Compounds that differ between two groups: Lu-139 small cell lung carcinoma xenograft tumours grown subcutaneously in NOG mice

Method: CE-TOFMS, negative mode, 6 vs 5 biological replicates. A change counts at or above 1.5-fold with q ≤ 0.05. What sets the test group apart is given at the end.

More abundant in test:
Glucose 1-phosphate: 13x, 6/6 agree; Dihydroxyacetone phosphate: 13x, 6/6 agree; Isocitric acid: 13x, 6/6 agree; Citric acid: 6.3x, 6/6 agree; Fructose 6-phosphate: 2.4x, 6/6 agree; 2-Hydroxybutyric acid: 1.9x, 6/6 agree.

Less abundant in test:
UTP: 50x, 4/4 agree; ATP: 39x, 6/6 agree; UDP: 32x, 6/6 agree; CDP: 17x, 6/6 agree; CTP: 15x, 2/2 agree; ADP: 12x, 6/6 agree; GTP: 7.6x, 5/5 agree; NADPH: 6.9x, 2/2 agree; NADP+: 6x, 2/2 agree; 2,3-Bisphosphoglyceric acid: 5.9x, 3/3 agree; Pantothenic acid: 5.6x, 6/6 agree; UMP: 5.5x, 6/6 agree; Glycerol 3-phosphate: 4.1x, 6/6 agree; Succinic acid: 4.1x, 6/6 agree; GDP: 3.8x, 6/6 agree.
AMP: 3.7x, 6/6 agree; UDP-glucuronic acid: 3.7x, 6/6 agree; CMP: 3.4x, 6/6 agree; N-Acetylaspartic acid: 3.3x, 6/6 agree; 2-Hydroxyglutaric acid: 3.3x, 5/5 agree; Coenzyme A: 2.9x, 5/5 agree; 6-Phosphogluconic acid: 2.6x, 5/5 agree; Sedoheptulose 7-phosphate: 2x, 6/6 agree; Pyroglutamic acid: 1.5x, 6/6 agree.

The comparison: GNE-617 (collected day 7) vs no inhibitor, both on niacin-free diet. Lu-139 human small cell lung carcinoma xenografts were grown in NOG mice kept on a niacin-free diet and given the NAMPT inhibitor GNE-617 orally once daily for four days; tumours collected the day after the last dose are compared with tumours from mice on the diet alone. Blocking NAMPT stops NAD salvage from nicotinamide, and the diet removes circulating nicotinic acid riboside that could otherwise sustain NAD synthesis. Without NAD, glycolysis stalls at GAPDH and ATP production fails.

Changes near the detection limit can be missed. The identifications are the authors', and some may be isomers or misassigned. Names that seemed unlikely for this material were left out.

Nucleotides fall broadly and steeply, with UTP, ATP, UDP and CDP down more than 15-fold and ADP, AMP and GTP also lower, alongside losses of NADP+ and NADPH. Dihydroxyacetone phosphate, hexose phosphates, citrate and isocitrate accumulate. Tumours at this stage are under lethal energy stress, so dying tissue may contribute to the pattern.